Metabolites in maturing Nongken 58 rice grains at 42 versus 28 days after flowering

Whole grains of the japonica rice cultivar Nongken 58 were harvested from field-grown plants, freeze-dried, extracted with 80% methanol and profiled by reverse-phase liquid chromatography–mass spectrometry in positive ion mode. By 42 days after flowering the grain has dried and entered dormancy.

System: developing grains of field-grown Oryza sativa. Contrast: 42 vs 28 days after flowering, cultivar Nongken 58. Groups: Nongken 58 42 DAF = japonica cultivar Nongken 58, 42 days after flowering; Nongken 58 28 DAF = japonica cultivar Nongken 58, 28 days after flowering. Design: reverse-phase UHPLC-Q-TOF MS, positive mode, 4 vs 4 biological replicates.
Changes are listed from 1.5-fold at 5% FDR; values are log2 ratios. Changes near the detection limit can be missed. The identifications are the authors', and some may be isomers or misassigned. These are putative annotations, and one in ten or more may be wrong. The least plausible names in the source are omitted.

Of 53 compounds tested, 9 were higher and 2 lower in “Nongken 58 42 DAF” than in “Nongken 58 28 DAF”.

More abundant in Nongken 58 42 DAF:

| compound | log2 fold change |
| --- | --- |
| Proline | +1.5 |
| Glu-Leu | +1.3 |
| Tryptophan | +1.1 |
| Leucine | +1.0 |
| Cucurbic acid | +0.9 |
| Isoleucine | +0.9 |
| Glycerophosphocholine | +0.8 |
| Tricin 7-glucoside | +0.6 |
| Lysine | +0.6 |

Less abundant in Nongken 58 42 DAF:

| molecule | log2 fold change |
| --- | --- |
| 4-Guanidinobutanoic acid | -0.9 |
| Pantothenic acid | -0.7 |

Several free amino acids and a dipeptide rise modestly, among them proline, Glu-Leu, tryptophan, leucine and isoleucine.